Title: Serum metabolites of co-housed C57BL/6 mice given PBS by gavage (negative ion mode)

Specific pathogen-free C57BL/6 mice were housed for four weeks with mice bought from pet stores. The aim was to acquire a more natural gut microbiota and a more adult-like physiology. The mice then received PBS by gavage three times a week for two weeks, as the control for animals gavaged with the gut bacterium Akkermansia muciniphila, and their serum was profiled by untargeted LC-MS. Akkermansia muciniphila is usually regarded as beneficial, but this study found that in co-housed mice it can promote tumor growth.

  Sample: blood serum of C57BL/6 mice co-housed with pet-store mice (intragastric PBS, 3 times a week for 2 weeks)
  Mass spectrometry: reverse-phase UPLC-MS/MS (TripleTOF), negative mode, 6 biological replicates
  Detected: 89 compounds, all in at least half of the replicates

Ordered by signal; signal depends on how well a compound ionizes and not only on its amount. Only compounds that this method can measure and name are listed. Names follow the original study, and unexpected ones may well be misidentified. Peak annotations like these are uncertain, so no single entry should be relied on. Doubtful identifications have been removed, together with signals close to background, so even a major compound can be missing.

  3-Hydroxybutyric acid
  Citric acid
  Indoxyl sulfate
  Alanine
  3-Hydroxyisovaleric acid
  2-Hydroxyisobutyric acid
  LPC 18:2
  Malic acid
  Taurine
  p-Cresol sulfate
  LPC 16:0
  Glutamine
  Indolelactic acid
  LPE 18:2
  12,13-DiHOME
  Phenylacetylglycine
  Methylmalonic acid
  2-Oxoglutaric acid
  13-HODE
  Indole-3-propionic acid
  LPE 16:0
  Leucine
  3-Hydroxydecanoic acid
  Allantoin
  Isovalerylglycine
  Hydroxyisocaproic acid
  S1P
  FA 22:6
  FA 20:4
  Hexanoylglycine
  Phenyllactic acid
  Fructose
  Thymidine
  Tyrosine
  Pantothenic acid
  Hydrocinnamic acid
  Succinic acid
  3-Hydroxy-3-methylglutaric acid
  Stearic acid
  FA 18:2
  3-Hydroxydodecanoic acid
  FA 18:1
  Pyroglutamic acid
  Valine
  LPC 18:1
  gamma-Linolenic acid
  Palmitic acid
  beta-Alanine
  Taurocholic acid
  Hypoxanthine
  Kynurenine
  EPA
  5-Acetamidovaleric acid
  Hydroxyphenyllactic acid
  FA 16:1
  Pseudouridine
  Glu-Leu
  Lysine
  Threonine
  Histidine
  Glu-Phe
  Citrulline
  Cholesterol sulfate
  LPC 14:0
  Uracil
  3-Hydroxymyristic acid
  Orotic acid
  Deoxyuridine
  Serine
  Indole-3-acetic acid
  Indoleacrylic acid
  Adrenic acid
  Cholic acid
  alpha-Muricholic acid
  FA 22:5
  FA 20:2
  FA 20:1
  Glu-Tyr
  2-Oxoadipic acid
  Tauroursodeoxycholic acid
  Heptadecanoic acid
  Deoxycholic acid
  Hyodeoxycholic acid
  Daidzein 4'-O-glucuronide
  PI 16:0_18:1
  PC 16:0_18:2
  Taurohyodeoxycholic acid
  7-Ketodeoxycholic acid
  Bilirubin

Several gut-microbial products rank highly, including indoxyl sulfate, p-cresol sulfate, indolelactic acid, indole-3-propionic acid and phenylacetylglycine. These reflect bacterial breakdown of tryptophan, tyrosine and phenylalanine. The ketone body 3-hydroxybutyric acid and citric acid lead the list, and signal in an untargeted survey also depends on how well each compound ionizes.